PS 36:4

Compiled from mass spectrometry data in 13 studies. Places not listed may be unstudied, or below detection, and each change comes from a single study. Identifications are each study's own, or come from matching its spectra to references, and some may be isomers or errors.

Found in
liver (Mus musculus) — 2 studies
CHO-K1 cells (Cricetulus griseus) — 1 study
skeletal muscle (Homo sapiens) — 1 study
iPSC-derived brain organoids (Homo sapiens) — 1 study
heart left ventricle (Homo sapiens) — 1 study
urine (Homo sapiens) — 1 study
C2C12 cells (Mus musculus) — 1 study
hepatocytes (Mus musculus) — 1 study
heart (Mus musculus) — 1 study
cerebral cortex (Mus musculus) — 1 study
testis (Mytilus edulis) — 1 study

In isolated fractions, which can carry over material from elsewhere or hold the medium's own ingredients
hepatocytes, lipid droplets (Mus musculus) — 1 study